Polar metabolites of human whole blood detected by positive-mode HILIC LC-MS

Venous blood from fasted healthy adult volunteers was drawn into heparin tubes and quenched at once in cold aqueous methanol. After ultrafiltration, the polar extract was separated by zwitterionic HILIC and measured by Orbitrap mass spectrometry in positive ion mode, which favours amines, betaines and acylcarnitines.

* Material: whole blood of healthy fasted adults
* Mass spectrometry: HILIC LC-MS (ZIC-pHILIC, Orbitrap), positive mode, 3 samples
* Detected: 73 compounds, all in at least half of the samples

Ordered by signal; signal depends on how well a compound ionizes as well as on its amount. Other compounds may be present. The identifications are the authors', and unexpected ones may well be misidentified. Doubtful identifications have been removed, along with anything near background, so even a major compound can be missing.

rank	compound
1	Stachydrine
2	Ergothioneine
3	Carnitine
4	Creatine
5	Betaine
6	CAR 2:0
7	Creatinine
8	Glutathione disulfide
9	ATP
10	Hypaphorine
11	Glutamine
12	Phenylalanine
13	Arginine
14	Proline
15	Tryptophan
16	CAR 3:0
17	Glycerophosphocholine
18	Caffeine
19	Valine
20	ADP
21	CAR 10:0
22	Methionine
23	Tyrosine
24	Citrulline
25	Histidine
26	3-Carboxypropyl trimethylammonium
27	Nicotinamide
28	Hippuric acid
29	NAD+
30	Glucosamine
31	Threonine
32	N-Acetylglucosamine
33	Trimethyllysine
34	1-Methyladenosine
35	CAR 8:0
36	CAR 4:0
37	Methyllysine
38	AMP
39	S-Methylergothioneine
40	CAR 5:0
41	CAR 12:0
42	Phenylalanine betaine
43	CAR 6:0
44	Pantothenic acid
45	4-Aminobenzoic acid
46	Ophthalmic acid
47	S-Adenosylhomocysteine
48	Methylhistidine
49	Adenine
50	N-Acetylornithine
51	CDP-choline
52	Kynurenine
53	Dimethyllysine
54	Cytidine
55	NADP+
56	GDP-glucose
57	2-Aminoadipic acid
58	N-Acetylglutamic acid
59	CAR 14:0
60	Adenosine
61	Glutamic acid methyl ester
62	IMP
63	NADH
64	Hercynine
65	Dimethylguanosine
66	Phosphocreatine
67	N-Acetylleucine or N-Acetylisoleucine
68	1-Methylguanosine
69	N-Acetylarginine
70	S-Adenosylmethionine
71	N2-Acetyllysine
72	N6-Acetyllysine
73	Argininosuccinic acid

Quaternary ammonium compounds rank high: stachydrine, ergothioneine, carnitine, betaine and hypaphorine. Stachydrine, ergothioneine and hypaphorine come from the diet, and ergothioneine is concentrated in red cells. Short-chain acylcarnitines, creatine and ATP are also prominent; glutathione appears here as its disulfide, which can partly form by oxidation during extraction.